Small molecules detected by positive-mode LC-MS in size-exclusion fractions of Arabidopsis thaliana cell-culture lysate

A native soluble lysate of Arabidopsis thaliana suspension-cultured cells was fractionated by size-exclusion chromatography, which separates protein complexes by size. Metabolites were extracted from the fractions and identified by reversed-phase LC-MS in positive ion mode, using a standard library that includes several hundred dipeptides. Small molecules that elute with large proteins, and not in the late fractions where free metabolites run, are candidate protein ligands. Co-elution alone is not proof of binding.

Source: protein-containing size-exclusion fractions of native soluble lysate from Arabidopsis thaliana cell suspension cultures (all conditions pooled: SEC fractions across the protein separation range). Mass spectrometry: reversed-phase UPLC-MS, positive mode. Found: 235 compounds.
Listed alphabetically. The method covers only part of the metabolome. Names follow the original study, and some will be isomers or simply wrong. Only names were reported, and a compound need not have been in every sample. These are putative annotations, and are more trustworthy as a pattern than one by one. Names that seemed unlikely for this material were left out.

1-Aminocyclopropanecarboxylic acid; 2-Aminobutyric acid; 2-Aminopimelic acid; 4-Aminobenzoic acid; 5'-Methylthioadenosine; 5-Methylcytosine; Adenosine; Adenosine 2',3'-cyclic phosphate; Ala-Ala; Ala-Gly; Ala-His; Ala-Ile; Ala-Leu; Ala-Met; Ala-Phe; Ala-Thr; Ala-Trp; Ala-Val; AMP; Arg-Met.
Arg-Phe; Arg-Pro; Asn-Gln; Asn-Glu; Asn-Leu; Asn-Phe; Asn-Pro; Asn-Trp; Asn-Tyr; Asn-Val; Asp-Gly; Asp-Leu; Asp-Met; Asp-Phe; Asp-Pro; Asp-Ser; Asp-Thr; Asp-Tyr; CAR 2:0; Choline.
Citrulline; Cytosine; Deoxyadenosine; Gln-Asn; Gln-Glu; Gln-Leu; Gln-Phe; Gln-Trp; Glu-Asp; Glu-Pro; Glu-Thr; Glu-Val; Gly-Asp; Gly-Gly; Gly-Phe; Gly-Pro; Gly-Thr; Gly-Trp; Gly-Tyr; Guanine.
Guanosine; His-Ala; His-Leu; His-Phe; His-Pro; His-Trp; His-Tyr; His-Val; Homocysteine; Hypoxanthine; Ile-Ala; Ile-Arg; Ile-Asn; Ile-Asp; Ile-Gln; Ile-Glu; Ile-His; Ile-Leu; Ile-Lys; Ile-Met.
Ile-Phe; Ile-Pro; Ile-Ser; Ile-Thr; Ile-Trp; Ile-Val; Imidazolelactic acid; Isopentenyladenosine; Kaempferol; Kaempferol 3-O-glucoside-7-O-rhamnoside; Leu-Ala; Leu-Glu; Leu-Gly; Leu-His; Leu-Leu; Leu-Thr; Leu-Trp; Leu-Tyr; Leu-Val; Leucine.
Lumichrome; Lys-Phe; Lys-Pro; Lys-Trp; Lys-Tyr; Lys-Val; Lysine; Met-Ala; Met-Asp; Met-Glu; Met-Gly; Met-Met; Met-Phe; Met-Ser; Met-Thr; Met-Trp; Met-Tyr; Methionine; Methionine sulfoxide; N-Acetylglucosamine.
N-Acetylputrescine; N6,N6,N6-Trimethyllysine; NAD+; Nicotinamide; Ornithine; Phe-Ala; Phe-Asn; Phe-Asp; Phe-Gln; Phe-Glu; Phe-Gly; Phe-Met; Phe-Phe; Phe-Thr; Phe-Tyr; Picolinic acid; Pipecolic acid; Pro-Ala; Pro-Asp; Pro-Gln.
Pro-Gly; Pro-Lys; Pro-Met; Pro-Phe; Pro-Ser; Pro-Thr; Pro-Val; Proline; Pyridoxal; Pyridoxal 5'-phosphate; Pyridoxamine 5'-phosphate; Pyridoxine; Pyroglutamic acid; Quercetin 3-O-glucoside-7-O-rhamnoside; Riboflavin; S-Adenosylhomocysteine; S-Adenosylmethionine; S-Methylmethionine; Ser-Ala; Ser-Asp.
Ser-Glu; Ser-Ile; Ser-Leu; Ser-Phe; Ser-Pro; Ser-Thr; Ser-Trp; Ser-Tyr; Ser-Val; Serine; Sinapic acid; Spermidine; Spermine; Thiamine; Thr-Ala; Thr-Arg; Thr-Asp; Thr-Glu; Thr-Gly; Thr-Leu.
Thr-Met; Thr-Phe; Thr-Pro; Thr-Ser; Thr-Thr; Thr-Trp; Thr-Tyr; Thr-Val; Threonine; Trigonelline; Trp-Ala; Trp-Arg; Trp-Asn; Trp-Asp; Trp-Glu; Trp-Ile; Trp-Leu; Trp-Lys; Trp-Pro; Trp-Thr.
Tryptophan; Tyr-Ala; Tyr-Arg; Tyr-Asn; Tyr-Asp; Tyr-Gln; Tyr-Glu; Tyr-Gly; Tyr-His; Tyr-Ile; Tyr-Leu; Tyr-Met; Tyr-Phe; Tyr-Pro; Tyr-Tyr; Tyrosine; Val-Ala; Val-Arg; Val-Asn; Val-Asp.
Val-Gln; Val-Glu; Val-Gly; Val-His; Val-Ile; Val-Lys; Val-Met; Val-Phe; Val-Thr; Val-Trp; Val-Tyr; Valine; Vanillin; Vomifoliol; Xanthine.

Dipeptides make up most of the list. They include Tyr-Asp, which was singled out in this work as a ligand of glyceraldehyde-3-phosphate dehydrogenase. Methionine-cycle metabolites are also present, namely S-adenosylmethionine, S-adenosylhomocysteine and 5'-methylthioadenosine, as are vitamin B6 forms (pyridoxal, pyridoxal 5'-phosphate, pyridoxamine 5'-phosphate) and NAD+. Of these, S-adenosylmethionine, pyridoxal 5'-phosphate, pyridoxamine 5'-phosphate and NAD+ serve as enzyme cofactors.